2-Pentanone

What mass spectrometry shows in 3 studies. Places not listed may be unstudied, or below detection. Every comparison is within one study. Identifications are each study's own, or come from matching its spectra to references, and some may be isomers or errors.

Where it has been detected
- feces (Ailuropoda melanoleuca): 1 study
- cheese (Ovis aries with Penicillium roqueforti): 1 study
- cheese (microbial community with Bos taurus): 1 study

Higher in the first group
- model smear-ripened cheese made from pasteurized cow's milk with a defined yeast and bacterial community; Debaryomyces hansenii omitted vs complete community, day 24: 3.1x (n=3, technical repeats)
- model smear-ripened cheese made from pasteurized cow's milk with a defined yeast and bacterial community; Debaryomyces hansenii omitted vs complete community, day 31: 3.2x (n=3, technical repeats)